## Val-Glu

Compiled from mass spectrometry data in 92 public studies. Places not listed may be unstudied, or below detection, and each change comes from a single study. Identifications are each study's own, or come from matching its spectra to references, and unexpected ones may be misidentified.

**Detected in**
  feces (Mus musculus): 12 studies
  feces (Homo sapiens): 6 studies
  colon contents (Mus musculus): 5 studies
  liver (Mus musculus): 4 studies
  rumen fluid (Bos taurus): 2 studies
  cecal contents (Mus musculus): 2 studies
  longissimus dorsi muscle (Ovis aries): 2 studies
  cecal contents (Rattus norvegicus): 2 studies
  feces (Rattus norvegicus): 2 studies
  intestinal contents (Acrossocheilus fasciatus): 1 study
  salivary gland (Aedes aegypti): 1 study
  whole body (Anopheles coluzzii with Plasmodium falciparum): 1 study
  hemolymph (Apis mellifera): 1 study
  whole plant (Arabidopsis thaliana): 1 study
  polyp (Aurelia coerulea): 1 study
  polyp (Aurelia coerulea with Bacillus paramycoides): 1 study
  fruiting body (Auricularia heimuer): 1 study
  cultured cells (Bacillus siamensis): 1 study
  liver (Bos grunniens): 1 study
  feces (Bos taurus): 1 study
  rumen fluid (Capra hircus): 1 study
  seed (Chenopodium album): 1 study
  seed (Chenopodium formosanum): 1 study
  seed (Chenopodium quinoa): 1 study
  pistil (Clematis): 1 study
  intestine (Ctenopharyngodon idella): 1 study
  hindgut (Cyprinus carpio): 1 study
  hindgut (Cyprinus carpio with Aeromonas hydrophila): 1 study
  bulbil (Dioscorea polystachya): 1 study
  gut (Eisenia fetida): 1 study
  brain (Eleutheronema tetradactylum): 1 study
  intestine (Eleutheronema tetradactylum): 1 study
  liver (Eleutheronema tetradactylum): 1 study
  cultured cells (Escherichia coli): 1 study
  cecal contents (Gallus gallus): 1 study
  jejunal contents (Gallus gallus): 1 study
  cultured cells (Hannaella zeae): 1 study
  T47D cells (Homo sapiens): 1 study
  AGS cells (Homo sapiens): 1 study
  blood plasma (Homo sapiens): 1 study
  colorectum (Homo sapiens): 1 study
  hepatopancreas (Macrobrachium rosenbergii): 1 study
  intestinal contents (Micropterus salmoides): 1 study
  hepatocellular carcinoma (Mus musculus): 1 study
  colon (Mus musculus): 1 study
  colonic contents (Mus musculus): 1 study
  gut contents (Mus musculus): 1 study
  NIH-3T3 cells (Mus musculus): 1 study
  cultured cells (Pseudomonas protegens): 1 study
  cultured cells (Pseudomonas umsongensis): 1 study
  colon (Rattus norvegicus): 1 study
  feces (Rhinolophus ferrumequinum): 1 study
  cultured cells (Salmonella enterica): 1 study
  intestinal contents (Siniperca chuatsi): 1 study
  fruit (Solanum lycopersicum): 1 study
  cultured cells (Staphylococcus aureus): 1 study
  colon contents (Sus scrofa): 1 study
  longissimus dorsi muscle (Sus scrofa): 1 study
  mycelium (Verticillium dahliae): 1 study
  facial skin (microbial community with Mus musculus): 1 study

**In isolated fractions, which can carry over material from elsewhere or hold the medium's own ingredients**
  cultured cells, culture medium (Akkermansia muciniphila): 1 study
  cell suspension culture, soluble fraction (Arabidopsis thaliana): 1 study
  cultured cells, culture medium (Bacillus sp. HC-1): 1 study
  cultured cells, culture medium (Enterococcus faecium): 1 study
  cultured cells, culture medium (Gordonia sp. HAEJ-1): 1 study
  cultured cells, culture medium (Leucobacter sp. HA-1 with Bacillus sp. HC-1): 1 study
  cultured cells, culture medium (Leucobacter sp. HA-1 with Gordonia sp. HAEJ-1): 1 study
  cultured cells, culture medium (Limosilactobacillus fermentum): 1 study
  cultured cells, culture medium (Pseudarthrobacter oxydans): 1 study
  cultured cells, culture medium (Saccharomyces cerevisiae): 1 study
  cultured cells, extracellular vesicles (Shewanella oneidensis): 1 study
  synthetic bacterial community culture, culture medium (microbial community): 1 study

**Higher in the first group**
  hyperinsulinaemic androgen excess vs healthy — blood serum of adolescent girls — 2.2x (n=12)
  sarafloxacin-resistant vs susceptible strain evolved from the same parent — Salmonella enterica serovar Typhimurium CICC21484 cells grown in LB to exponential phase — 3.1x (n=6)
  algU mutant vs wild type, both under 400 mM NaCl hyperosmotic stress — Pseudomonas protegens cells grown in NB medium with 400 mM NaCl to early log phase — 1.8x (n=6)
  high vs low responders to metformin — feces of people taking metformin — 2x (n=23)

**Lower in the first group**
  expansion stage (115 days) vs initiation stage (70 days) — bulbils of field-grown Tiegun yam (Dioscorea polystachya) — 1.8x (n=6)
  maturation stage (about 175-180 days) vs expansion stage (115 days) — bulbils of field-grown Tiegun yam (Dioscorea polystachya) — 2x (n=6)
  tetracycline vs saline — liver of male ICR mice — 2.6x (n=7)